Title: Metabolites in blood plasma of wild-type C57BL/6J mice (positive-mode LC-MS)

Blood was taken from 12-week-old wild-type C57BL/6J mice, which served as controls in a study of microbial metabolites in a TDP-43 mouse model of amyotrophic lateral sclerosis. After methanol precipitation, the samples were profiled by untargeted reversed-phase LC-MS in positive ion mode. This mode favours basic and zwitterionic compounds such as amino acids, acylcarnitines and choline lipids.

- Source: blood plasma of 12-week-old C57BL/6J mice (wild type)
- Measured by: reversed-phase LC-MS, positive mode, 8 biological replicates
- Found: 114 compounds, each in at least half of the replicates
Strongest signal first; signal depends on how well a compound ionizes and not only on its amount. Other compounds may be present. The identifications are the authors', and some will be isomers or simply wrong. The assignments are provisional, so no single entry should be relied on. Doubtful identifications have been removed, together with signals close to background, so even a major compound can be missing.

Rank	Compound
1	LPC 16:0
2	LPC 18:0
3	Glucose
4	LPC 17:0
5	LPC 18:3
6	CAR 2:0
7	PC 16:0_18:1
8	LPC 20:1
9	Isoleucine
10	Valine
11	Carnitine
12	Tyrosine
13	LPC 14:0
14	LPC 15:0
15	CAR 4:0
16	Glycerophosphocholine
17	LPE 18:0
18	5-Aminovaleric acid betaine
19	CAR 16:0
20	CAR 18:1
21	Uric acid
22	CAR 3:0
23	gamma-Glu-Leu
24	CAR 18:2
25	LPE 16:0
26	7-Ketodeoxycholic acid
27	Oleamide
28	CAR 5:0
29	CAR 20:4
30	gamma-Glu-Phe
31	Arginine
32	CAR 4:0;OH
33	Pantothenic acid
34	gamma-Glu-Tyr
35	Glutamine
36	Sphingosine
37	Thymidine
38	12-Ketolithocholic acid
39	Lysine
40	CAR 16:1
41	Gly-Val
42	CAR 14:0
43	Methionine
44	CAR 6:0
45	gamma-Glu-Val
46	Pyroglutamic acid
47	Trigonelline
48	CAR 14:1
49	Trimethylamine N-oxide
50	CAR 5:0;OH
51	2-Aminoadipic acid
52	Glu-Gln
53	Deoxycarnitine
54	N-Acetyltryptophan
55	N6-Acetyllysine
56	N-Acetylasparagine
57	Hyp-Pro
58	Citrulline
59	gamma-Glu-Ala
60	Equol
61	Kynurenine
62	Glutamic acid
63	N-Acetylneuraminic acid
64	N-Acetylhistidine
65	N6,N6,N6-Trimethyllysine
66	CAR 10:1
67	Ergothioneine
68	Spermidine
69	CAR 12:0
70	N2-Acetyllysine
71	Indoleacetylglycine
72	N-Acetylarginine
73	Gly-Phe
74	Urocanic acid
75	PE 16:0_22:6
76	Cytidine
77	Gly-Pro
78	1-Methylhistidine
79	Kynurenic acid
80	gamma-Glu-Glu
81	N-Acetylphenylalanine
82	Indole-3-carboxaldehyde
83	Riboflavin
84	Phenylacetylglycine
85	N-Lactoyl-phenylalanine
86	CAR 8:0
87	CAR 10:0
88	Indole-3-propionic acid
89	5'-Methylthioadenosine
90	1-Methylguanosine
91	4-Guanidinobutanoic acid
92	3-Ureidopropionic acid
93	Ornithine
94	Leu-Leu
95	Isovalerylglycine
96	N-Acetylproline
97	Asp-Leu
98	Homocitrulline
99	Asp-Ile
100	1-Methyladenosine
101	cis-Aconitic acid
102	5-Hydroxyindoleacetic acid
103	Glutathione
104	Oleoyl ethanolamide
105	Hexanoylglycine
106	Leu-Pro
107	Phosphocholine
108	AMP
109	Ile-Pro
110	Stearoyl ethanolamide
111	Pyridoxal
112	Carnosine
113	Uridine
114	Guanosine

Lysophosphatidylcholines dominate, followed by glucose. A long series of acylcarnitines runs from acetylcarnitine to long-chain species. Gamma-glutamyl dipeptides, branched-chain amino acids, trimethylamine N-oxide and the soy-derived isoflavone metabolite equol are also detected.